# Hydrophilic metabolites in fruits of Panax ginseng cultivar Cheongsun

Fruits were harvested in July from four-year-old Panax ginseng plants of the red-fruited cultivar Cheongsun grown in a greenhouse, then powdered in liquid nitrogen. The polar fraction of a methanol–water–chloroform extract was derivatized with methoxyamine and a trimethylsilyl reagent and analysed by gas chromatography–time-of-flight mass spectrometry. Ginseng is valued mainly for its roots, and its fruits are far less studied as a source of bioactive compounds.

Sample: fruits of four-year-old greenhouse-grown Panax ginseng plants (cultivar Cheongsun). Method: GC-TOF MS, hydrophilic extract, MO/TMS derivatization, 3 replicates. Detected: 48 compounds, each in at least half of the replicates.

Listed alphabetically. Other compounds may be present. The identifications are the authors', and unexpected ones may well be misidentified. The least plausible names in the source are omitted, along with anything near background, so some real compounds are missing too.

- 4-Hydroxybenzoic acid
- 4-Hydroxycinnamic acid
- Alanine
- Arginine
- Asparagine
- Aspartic acid
- beta-Alanine
- Citric acid
- Ethanolamine
- Ferulic acid
- Fructose
- Fumaric acid
- GABA
- Galactose
- Glucose
- Glutamic acid
- Glutamine
- Glyceric acid
- Glycerol
- Glycine
- Glycolic acid
- Inositol
- Isoleucine
- Lactic acid
- Leucine
- Malic acid
- Mannitol
- Mannose
- Methionine
- Nicotinic acid
- Phenylalanine
- Proline
- Pyroglutamic acid
- Pyruvic acid
- Quinic acid
- Raffinose
- Serine
- Shikimic acid
- Sinapic acid
- Succinic acid
- Sucrose
- Threonic acid
- Threonine
- Trehalose
- Tryptophan
- Valine
- Vanillic acid
- Xylose

Most detected compounds belong to central metabolism: proteinogenic amino acids, soluble sugars and sugar alcohols, and TCA-cycle acids such as citric, malic, succinic and fumaric acid. Also detected are shikimate-pathway compounds (shikimic and quinic acid) and several phenolic acids, including 4-hydroxycinnamic, ferulic, sinapic, vanillic and 4-hydroxybenzoic acid. The list is not ordered by amount.